Serum metabolites of healthy neonatal mice, positive-mode LC-MS

Blood serum was taken from 13-day-old mouse pups that had received oral saline for nine days with no other treatment. These pups were the healthy controls in a study of experimental necrotizing enterocolitis. Metabolites were profiled by untargeted reverse-phase LC-MS in positive ion mode.

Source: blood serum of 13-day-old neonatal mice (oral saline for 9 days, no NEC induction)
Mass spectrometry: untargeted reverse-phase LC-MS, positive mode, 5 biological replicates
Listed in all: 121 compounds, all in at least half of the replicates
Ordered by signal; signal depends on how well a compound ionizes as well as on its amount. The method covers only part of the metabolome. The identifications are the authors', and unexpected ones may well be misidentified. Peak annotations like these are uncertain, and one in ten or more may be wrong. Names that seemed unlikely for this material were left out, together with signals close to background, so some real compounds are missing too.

PC 34:2
LPC 18:2
LPC 16:0
LPC 18:0
LPC 22:6
PC 16:0_18:2
PC 18:0_18:2
LPC 20:4
PC 36:2
PC 18:0_20:4
PC 36:4
LPC 18:1
LPC 20:3
PC 34:1
PC 18:0_22:6
PC 16:0_20:5
LPC 20:5
PC 32:0
PC 14:0_16:0
Leucine
Choline
LPC 14:0
LPC 20:2
Creatine
PC 14:0_18:1
SM 18:1;O2/16:0
CAR 2:0
PC 14:0_18:0
Pantothenic acid
Isoleucine
SM 18:1;O2/16:1
PC O-16:0/20:4
LPC 16:1
CAR 16:0
PC 32:2
Arginine
PC 16:0_22:5
Betaine
Proline
LPC 20:1
LPC 17:0
LPC O-16:0
Tyrosine
Carnitine
PC O-16:0_22:6
CAR 14:0
Sphinganine
CAR 18:1
Methionine
Pyroglutamic acid
gamma-Glu-Leu
Sphingosine
Urocanic acid
Uric acid
gamma-Glu-Phe
LPC 22:4
2-Methylbutyrylcarnitine
gamma-Glu-Tyr
CAR 4:0
CAR 18:2
CAR 18:0
CAR 12:0
Glutamine
LPE 18:0
LPE 16:0
Bilirubin
DG 18:0_18:2
Nicotinamide
PC O-16:0/18:1
CAR 6:0
CAR 16:1
Uracil
Glycerophosphocholine
Histidine
Pro-Hyp
Biliverdin
CAR 3:0
PE P-16:0/22:5
Threonine
Indolelactic acid
gamma-Glu-Val
Hypoxanthine
CAR 10:0
Spermidine
Serine
PC O-16:0/18:2
CAR 20:4
CAR 8:0
3-Hydroxyanthranilic acid
Serotonin
PE P-18:0/22:6
Riboflavin
LPE P-16:0
PE P-16:0/22:4
Ornithine
CAR 4:0;OH
Kynurenine
N-Acetylalanine
Creatinine
1-Methyladenosine
Deoxycarnitine
Methylimidazoleacetic acid
5-Hydroxyindoleacetic acid
Homoarginine
7-Methylguanine
PC 15:0_18:2
1-Methylnicotinamide
Hippuric acid
Isovalerylglycine
Carnosine
2-Hydroxyisobutyric acid
Biotin
Guanine
Trimethylamine N-oxide
5'-Methylthioadenosine
Kynurenic acid
Indole-3-acetic acid
Glutarylcarnitine
1-Methylhistamine
Malic acid
Putrescine

Phosphatidylcholines and lysophosphatidylcholines lead the list, as expected for serum in positive ion mode. A long series of acylcarnitines is also detected, running from acetylcarnitine to long-chain species. Tryptophan-derived metabolites such as kynurenine, serotonin, kynurenic acid and indole-3-acetic acid appear at low intensity.